# Camelliaside A

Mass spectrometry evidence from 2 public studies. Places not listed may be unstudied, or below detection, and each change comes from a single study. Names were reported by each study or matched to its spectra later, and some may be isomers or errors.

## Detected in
• leaf (Camellia lanceoleosa) [1 study]
• seed kernel (Camellia lanceoleosa) [1 study]
• leaf (Camellia sinensis) [1 study]

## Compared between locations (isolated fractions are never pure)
• flower vs leaf — Camellia lanceoleosa — quantified only in leaf (n=3)
• root vs leaf — Camellia lanceoleosa — 46x lower (n=3)
• seed kernel vs seed coat — Camellia lanceoleosa — 54x higher (n=3)
• stem vs leaf — Camellia lanceoleosa — 40x lower (n=3)